## PG 18:0_22:6

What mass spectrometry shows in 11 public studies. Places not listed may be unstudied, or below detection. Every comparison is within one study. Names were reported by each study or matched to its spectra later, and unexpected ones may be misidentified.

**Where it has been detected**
brain (Eleutheronema tetradactylum)	1 study
HL-60 cells (Homo sapiens)	1 study
lung (Homo sapiens)	1 study
cerebral cortex (Homo sapiens)	1 study
skin (Mus musculus)	1 study
colon (Mus musculus)	1 study
kidney (Mus musculus)	1 study
liver (Mus musculus)	1 study
oocytes (Sus scrofa)	1 study
blubber (Tursiops truncatus)	1 study

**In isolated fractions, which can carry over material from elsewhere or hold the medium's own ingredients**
brain, synaptic junctions (Mus musculus)	1 study